## Choline phospholipids and sphingomyelins detected in mouse gastrocnemius muscle by positive-mode LC-MS

Gastrocnemius muscle from adult male mice, both controls and mice with a muscle-specific deletion of the peroxisomal import receptor Pex5, was freeze-dried and extracted for lipids. Normal-phase chromatography and positive-ion Orbitrap mass spectrometry were used to detect phosphatidylcholines, lysophosphatidylcholines and sphingomyelins. Peroxisomes are needed for the first steps of ether lipid synthesis, so ether-linked species are of particular interest. Annotations give summed chain length and unsaturation only.

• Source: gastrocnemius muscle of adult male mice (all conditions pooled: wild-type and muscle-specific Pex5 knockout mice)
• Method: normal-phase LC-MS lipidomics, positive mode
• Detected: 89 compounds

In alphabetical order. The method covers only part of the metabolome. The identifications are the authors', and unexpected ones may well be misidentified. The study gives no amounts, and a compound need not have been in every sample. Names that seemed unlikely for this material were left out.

• LPC 14:1
• LPC 15:0
• LPC 16:0
• LPC 16:1
• LPC 17:0
• LPC 18:0
• LPC 18:1
• LPC 18:2
• LPC 18:3
• LPC 20:0
• LPC 20:1
• LPC 20:2
• LPC 20:3
• LPC 20:4
• LPC 20:5
• LPC 22:4
• LPC 22:5
• LPC O-16:0 or LPC P-16:0
• LPC O-18:1 or LPC P-18:1
• PC 30:0
• PC 30:1
• PC 31:0
• PC 32:0
• PC 32:1
• PC 32:2
• PC 33:0
• PC 33:1
• PC 33:2
• PC 34:0
• PC 34:1
• PC 34:2
• PC 34:3
• PC 34:4
• PC 35:0
• PC 35:1
• PC 35:2
• PC 35:3
• PC 35:4
• PC 36:0
• PC 36:1
• PC 36:2
• PC 36:3
• PC 36:4
• PC 36:5
• PC 36:6
• PC 37:2
• PC 37:3
• PC 37:4
• PC 37:5
• PC 37:6
• PC 38:2
• PC 38:3
• PC 38:4
• PC 38:5
• PC 38:6
• PC 38:7
• PC 39:6
• PC 40:4
• PC 40:5
• PC 40:6
• PC 40:7
• PC 40:8
• PC 44:12
• PC O-30:0 or PC P-30:0
• PC O-30:1 or PC P-30:1
• PC O-32:0 or PC P-32:0
• PC O-32:1 or PC P-32:1
• PC O-34:0 or PC P-34:0
• PC O-34:1 or PC P-34:1
• PC O-34:2 or PC P-34:2
• PC O-36:1 or PC P-36:1
• PC O-36:2 or PC P-36:2
• PC O-36:3 or PC P-36:3
• PC O-36:4 or PC P-36:4
• PC O-36:5 or PC P-36:5
• PC O-38:4 or PC P-38:4
• PC O-38:5 or PC P-38:5
• PC O-38:6 or PC P-38:6
• PC O-40:6 or PC P-40:6
• SM 32:1;O2
• SM 34:1;O2
• SM 34:2;O2
• SM 36:1;O2
• SM 38:1;O2
• SM 40:1;O2
• SM 40:2;O2
• SM 41:1;O2
• SM 42:1;O2
• SM 42:2;O2

The list includes odd-chain PC species and a set of ether-linked PC species alongside the usual diacyl forms. Sphingomyelins are given with dihydroxy sphingoid bases, mostly with one double bond in total, consistent with a sphingosine base and a saturated acyl chain. Because the list pools both genotypes, it does not show which species differ between them.